Val-Pro

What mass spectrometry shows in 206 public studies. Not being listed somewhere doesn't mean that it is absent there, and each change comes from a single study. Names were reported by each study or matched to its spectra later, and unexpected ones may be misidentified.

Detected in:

• feces (Mus musculus) | 33 studies
• feces (Homo sapiens) | 21 studies
• colon contents (Mus musculus) | 10 studies
• cecal contents (Mus musculus) | 7 studies
• rumen fluid (Bos taurus) | 6 studies
• liver (Mus musculus) | 5 studies
• intestinal contents (Mus musculus) | 5 studies
• saliva (Homo sapiens) | 4 studies
• cecal contents (Gallus gallus) | 3 studies
• cultured cells (Staphylococcus aureus) | 3 studies
• blood serum (Bos taurus) | 2 studies
• feces (Bos taurus) | 2 studies
• rectal contents (Bos taurus) | 2 studies
• intestinal contents (Cyprinus carpio) | 2 studies
• intestinal contents (Larimichthys crocea) | 2 studies
• colon (Mus musculus) | 2 studies
• liver (Oncorhynchus mykiss) | 2 studies
• rumen fluid (Ovis aries) | 2 studies
• intestinal contents (Acrossocheilus fasciatus) | 1 study
• jejunal contents (Anas platyrhynchos) | 1 study
• feces (Andrias davidianus) | 1 study
• whole plant (Arabidopsis thaliana) | 1 study
• mycelium (Aspergillus fumigatus) | 1 study
• fruiting body (Auricularia heimuer) | 1 study
• leaf (Avena sativa) | 1 study
• cultured cells (Bacillus siamensis) | 1 study
• whole organism (Bombyx mori) | 1 study
• whole larva (Bombyx mori) | 1 study
• rumen fluid (Bos grunniens) | 1 study
• blood plasma (Bos taurus) | 1 study
• jejunal contents (Bos taurus) | 1 study
• colostrum (Bos taurus) | 1 study
• ovary (Canis lupus familiaris) | 1 study
• rectal contents (Capra hircus) | 1 study
• rumen fluid (Capra hircus) | 1 study
• uterus (Capra hircus) | 1 study
• feces (Cervus elaphus) | 1 study
• antler tip mesenchyme (Cervus nippon) | 1 study
• leaf (Chimonobambusa quadrangularis) | 1 study
• cultured cells (Chlorella sp.) | 1 study
• hindgut (Cyprinus carpio) | 1 study
• hindgut (Cyprinus carpio with Aeromonas hydrophila) | 1 study
• mycelium (Cytospora chrysosperma) | 1 study
• xylem (Dalbergia odorifera) | 1 study
• bulbil (Dioscorea polystachya) | 1 study
• head (Drosophila melanogaster) | 1 study
• root (Fragaria x ananassa) | 1 study
• cecum (Gallus gallus) | 1 study
• jejunal contents (Gallus gallus) | 1 study
• leaf (Ginkgo biloba) | 1 study
• cultured cells (Hannaella zeae) | 1 study
• blood serum (Homo sapiens) | 1 study
• blood plasma (Homo sapiens) | 1 study
• vagina (Homo sapiens) | 1 study
• urine (Homo sapiens) | 1 study
• stomach (Homo sapiens) | 1 study
• activated T cells (Homo sapiens) | 1 study
• cultured cells (Komagataella phaffii) | 1 study
• forewing (Lycorma delicatula) | 1 study
• hepatopancreas (Macrobrachium rosenbergii) | 1 study
• intestinal contents (Micropterus salmoides) | 1 study
• chondrocytes (Mus musculus) | 1 study
• duodenal contents (Mus musculus) | 1 study
• jejunal contents (Mus musculus) | 1 study
• ileal contents (Mus musculus) | 1 study
• jejunum (Mus musculus) | 1 study
• feces (Mus musculus with Limosilactobacillus fermentum) | 1 study
• 4T1 tumor (Mus musculus) | 1 study
• skeletal muscle (Mus musculus) | 1 study
• intestine (Mus musculus) | 1 study
• colonic contents (Mus musculus) | 1 study
• intestinal contents (Mus musculus with Escherichia coli) | 1 study
• heart (Mus musculus) | 1 study
• cerebral cortex (Mus musculus) | 1 study
• root (Nicotiana tabacum) | 1 study
• longissimus dorsi muscle (Ovis aries) | 1 study
• rumen contents (Ovis aries) | 1 study
• feces (Panthera tigris altaica) | 1 study
• root (Peucedanum praeruptorum) | 1 study
• stem (Peucedanum praeruptorum) | 1 study
• leaf (Peucedanum praeruptorum) | 1 study
• flower (Peucedanum praeruptorum) | 1 study
• fruit (Peucedanum praeruptorum) | 1 study
• pod (Phaseolus vulgaris) | 1 study
• hemolymph (Plagiodera versicolora) | 1 study
• leaf (Populus deltoides) | 1 study
• phloem (Populus deltoides) | 1 study
• root (Prunus mume with Prunus persica) | 1 study
• root (Prunus mume) | 1 study
• blood plasma (Rattus norvegicus) | 1 study
• esophagus (Rattus norvegicus) | 1 study
• intestinal contents (Rattus norvegicus) | 1 study
• cecal contents (Rattus norvegicus) | 1 study
• feces (Rattus norvegicus) | 1 study
• midgut (Sesamia inferens) | 1 study
• intestinal contents (Siniperca chuatsi) | 1 study
• fruit (Solanum lycopersicum) | 1 study
• shoot (Solanum tuberosum) | 1 study
• cultured cells (Streptomyces clavuligerus) | 1 study
• cultured cells (Streptomyces virginiae) | 1 study
• feces (Sus scrofa) | 1 study
• biceps femoris muscle (Sus scrofa) | 1 study
• cervix (Sus scrofa) | 1 study
• colon contents (Sus scrofa) | 1 study
• pupa (Telenomus remus) | 1 study
• feces (Trachemys scripta elegans) | 1 study
• fruiting body (Tremella fuciformis) | 1 study
• anther (Triticum aestivum with Fusarium graminearum) | 1 study
• compost (microbial community) | 1 study
• facial skin (microbial community with Mus musculus) | 1 study
• compost (microbial community with Agaricus bisporus) | 1 study
• fermented soybean (microbial community with Glycine max) | 1 study
• fermented vegetable (microbial community with Brassica napus with Allium chrysanthum) | 1 study
• stinky tofu brine (microbial community with Glycine max) | 1 study
• hindgut (microbial community with Bombus terrestris) | 1 study

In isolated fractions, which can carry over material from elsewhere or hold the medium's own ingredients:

• cultured cells, culture medium (Saccharomyces cerevisiae) | 2 studies
• cultured cells, culture medium (Akkermansia muciniphila) | 1 study
• cultured cells, culture medium (Aspergillus fumigatus) | 1 study
• cultured cells, culture medium (Bacillus subtilis) | 1 study
• root, root exudates (Glycine max) | 1 study
• hepatocytes, culture medium (Homo sapiens) | 1 study
• cultured cells, culture medium (Lacticaseibacillus rhamnosus) | 1 study
• cultured cells, culture medium (Limosilactobacillus fermentum) | 1 study
• cultured cells, culture medium (Rhizopus microsporus) | 1 study
• cultured cells, culture medium (Saccharomyces cerevisiae with Weissella confusa) | 1 study
• cultured cells, extracellular vesicles (Shewanella oneidensis) | 1 study
• cultured cells, culture medium (Streptomyces sp. HU2014) | 1 study
• cultured cells, culture medium (Weissella confusa) | 1 study
• cultured cells, culture medium (microbial community) | 1 study
• synthetic bacterial community culture, culture medium (microbial community) | 1 study
• gut microbiome culture, culture medium (microbial community) | 1 study

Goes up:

• Fusarium graminearum co-culture 24 h vs 0 h, in anthers of Triticum aestivum plants at flowering: 2.1-fold (n=3)
• 6400 µmol/L uric acid (48 h) vs plain MRS medium, in conditioned MRS culture medium of Limosilactobacillus fermentum strain M5e grown anaerobically: 1.7-fold (n=3)
• confrontation culture with fungal pathogen vs KH13 grown alone, in mycelium of Streptomyces strain KH13 (Streptomyces virginiae) scraped from CPDA plates: 2.6-fold (n=3)
• co-culture with Lactobacillus crispatus vs Gardnerella vaginalis alone, in culture supernatants of vaginal bacteria: 4.4-fold (n=3)
• co-culture with Lactobacillus iners vs Gardnerella vaginalis alone, in culture supernatants of vaginal bacteria: 2.5-fold (n=3)
• citZ deletion vs none, both in citB transposon mutant, in Staphylococcus aureus Newman cells grown 12 h in TSB: 2.8-fold (n=6)
• DSS-induced colitis vs control, in feces of C57BL/6J mice: 2.2-fold (n=5)
• high vs low responders to metformin, in feces of people taking metformin: 1.9-fold (n=23)
• day 5 pre-fermentation vs day 0 steamed beans, in black soybeans during Sojae Semen Praeparatum fermentation: 16-fold (n=3)
• day 20 post-fermentation vs day 0 steamed beans, in black soybeans during Sojae Semen Praeparatum fermentation: 47-fold (n=3)
• fermentation day 5 vs day 0, in Huang Suan fermented vegetable made from young rapeseed pods and Allium chrysanthum: 20-fold (n=3)
• fermentation day 10 vs day 0, in Huang Suan fermented vegetable made from young rapeseed pods and Allium chrysanthum: 29-fold (n=3)
• fermentation day 15 vs day 0, in Huang Suan fermented vegetable made from young rapeseed pods and Allium chrysanthum: 16-fold (n=3)
• fermentation day 20 vs day 0, in Huang Suan fermented vegetable made from young rapeseed pods and Allium chrysanthum: 26-fold (n=3)
• Rosenbergiella nectarea mono-colonization vs germ-free, in hemolymph of third-instar Plagiodera versicolora larvae: 2.7-fold (n=3)
• Prunus mume rootstock vs Prunus persica rootstock, in root graft interface of Prunus mume 'Longyan' grafted plants: 2.7-fold (n=6)
• lactating cows vs growing heifers, normal period, in rumen fluid of lactating Holstein cows vs rumen fluid of Holstein growing heifers: 2.4-fold (n=6)

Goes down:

• 10 mM lactic acid vs control medium (12 days), in human T cells expanded in culture from peripheral blood mononuclear cells after anti-CD3/CD28 activation: 2.4-fold (n=4)
• expansion stage (115 days) vs initiation stage (70 days), in bulbils of field-grown Tiegun yam (Dioscorea polystachya): 5.4-fold (n=6)
• after vs before S. cerevisiae F23 cultivation in Weissella-conditioned medium, in culture supernatant of Saccharomyces cerevisiae F23 vs culture supernatant of Weissella confusa AR1038 grown in YPDM, filter-sterilized: 2.8-fold (n=3)
• capsaicin (4 weeks) vs placebo, in feces of specific pathogen-free mice: 3.4-fold (n=6)
• DSS-induced colitis vs healthy, in feces of mice: 2.3-fold (n=9)
• azithromycin exposure vs no antibiotic, in feces of male C57BL/6J mice: 2.6-fold (n=10)
• cefaclor exposure vs no antibiotic, in feces of male C57BL/6J mice: 2.2-fold (n=10)
• 2 °C vs 26 °C for 4 h, in pupae of the egg parasitoid Telenomus remus dissected from Spodoptera frugiperda host eggs: 1.9-fold (n=6)
• fruiting vs vegetative stage (stem), in stems of Peucedanum praeruptorum plants: 2.2-fold (n=3)
• 15 days vs 0 days of fermentation, in Changsha stinky tofu fermentation brine: 2.4-fold (n=6)
• 30 days vs 0 days of fermentation, in Changsha stinky tofu fermentation brine: 7-fold (n=6)
• 60 days vs 0 days of fermentation, in Changsha stinky tofu fermentation brine: 3.9-fold (n=6)

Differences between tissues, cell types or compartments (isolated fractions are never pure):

• stem vs leaf, vegetative stage, in Peucedanum praeruptorum: 2.6-fold higher (n=3)